# Rabbit plasma metabolites 18 min after intravenous Nitroproston versus saline

Rabbits were given Nitroproston (0.25 mg/kg) or saline by ear-vein injection, and plasma taken 18 minutes later was profiled by untargeted reverse-phase LC-MS. Nitroproston joins prostaglandin E2 to a nitric oxide-releasing glyceryl dinitrate fragment and is in development for asthma and obstructive bronchitis.

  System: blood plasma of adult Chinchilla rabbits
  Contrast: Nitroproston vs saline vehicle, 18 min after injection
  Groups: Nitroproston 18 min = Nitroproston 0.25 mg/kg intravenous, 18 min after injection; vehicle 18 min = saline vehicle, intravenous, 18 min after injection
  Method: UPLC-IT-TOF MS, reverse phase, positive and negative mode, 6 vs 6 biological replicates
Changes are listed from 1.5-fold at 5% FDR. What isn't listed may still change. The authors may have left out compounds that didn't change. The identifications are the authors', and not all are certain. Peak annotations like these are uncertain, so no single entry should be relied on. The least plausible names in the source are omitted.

Of 8 compounds tested, 2 were higher and 5 lower in “Nitroproston 18 min” than in “vehicle 18 min”.

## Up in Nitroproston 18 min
  Corticosterone [18×]
  2-Aminoadipic acid [18×]

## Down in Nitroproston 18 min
  Ursodeoxycholic acid [3.6×]
  12-Ketodeoxycholic acid [3.1×]
  Xanthine [3.1×]
  CAR 18:1 [2.2×]
  Phytosphingosine [1.9×]

The adrenal steroid corticosterone and 2-aminoadipic acid are both nearly 18-fold higher after the drug, and two bile acids and xanthine are about threefold lower. All names are putative, and only features preselected as discriminating were reported.